**Small molecules detected in leaves of Piper sarmentosum by negative-mode LC-MS**

Piper sarmentosum is a creeping pepper relative whose leaves are eaten and used medicinally in Southeast Asia. It is studied as a source of piperlongumine, an amide alkaloid with anticancer and anti-inflammatory activity. Leaves were taken from plants grown for four years in Guangdong, freeze-dried, ground and extracted in cold 70% methanol. The extracts were analysed by reverse-phase liquid chromatography with negative-ion tandem mass spectrometry, a mode that favours acids, sugars and their derivatives.

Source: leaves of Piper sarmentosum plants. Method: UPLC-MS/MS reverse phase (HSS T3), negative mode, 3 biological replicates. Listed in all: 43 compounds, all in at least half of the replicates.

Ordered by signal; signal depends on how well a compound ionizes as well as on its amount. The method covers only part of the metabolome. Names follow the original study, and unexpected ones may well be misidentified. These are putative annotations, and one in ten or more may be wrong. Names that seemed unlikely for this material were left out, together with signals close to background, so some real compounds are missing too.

Citric acid; Gluconic acid; Palmitic acid; Raffinose; 13-HODE; Pyruvic acid; Malic acid; FA 18:2; UDP-glucose; Syringic acid; Rhamnose; 13-OxoODE; Succinic acid; AMP; 3-Dehydroquinic acid; LPE 18:3; Glutamic acid; Phenylalanine; Sinapic acid; MGDG 18:3_18:3; LPC 18:3; Trp-Ala; FA 16:1; Tyr-Asp; Xylose; 3-O-p-Coumaroylquinic acid; (E)-1-Cinnamoylpyrrolidine; Ala-Phe; Glutathione.
LPE 18:0; 9,12,13-TriHOME; 16-Hydroxyhexadecanoic acid; UDP-galactose; Trp-Tyr; Deoxycytidine; FAD; LPC 16:0; Sedoheptulose; PI 16:0_18:1; Uridine; PC 18:2_18:2; Tyr-Phe; Asn-Trp.

Organic acids of central metabolism (citric, malic, succinic and pyruvic acid) rank high, together with the sugar acid gluconic acid and the galactosyl oligosaccharide raffinose. Oxidized linoleic acid products (13-HODE, 13-OxoODE, 9,12,13-TriHOME) and the chloroplast galactolipid MGDG 18:3_18:3 are also detected. Phenolic acids such as syringic and sinapic acid appear as well.